PE 40:3

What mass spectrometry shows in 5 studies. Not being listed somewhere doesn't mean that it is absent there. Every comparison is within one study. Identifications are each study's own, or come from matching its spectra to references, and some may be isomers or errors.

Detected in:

- neuroblastoma PDX-derived organoid cells (Homo sapiens) — 1 study
- breast milk (Homo sapiens) — 1 study
- esophageal squamous cell carcinoma cells (Homo sapiens) — 1 study
- monocyte-derived macrophages (Homo sapiens with Mycobacterium tuberculosis) — 1 study
- ovary (Mytilus edulis) — 1 study
- testis (Mytilus edulis) — 1 study